# PS 38:1

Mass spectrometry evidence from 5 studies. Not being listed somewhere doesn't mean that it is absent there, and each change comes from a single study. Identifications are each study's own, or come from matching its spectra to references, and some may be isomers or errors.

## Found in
* foreskin fibroblasts (Homo sapiens)	1 study
* heart left ventricle (Homo sapiens)	1 study
* THP-1 macrophages (Homo sapiens)	1 study
* heart (Mus musculus)	1 study
* fruit pericarp (Solanum lycopersicum)	1 study
* leaf (Solanum lycopersicum)	1 study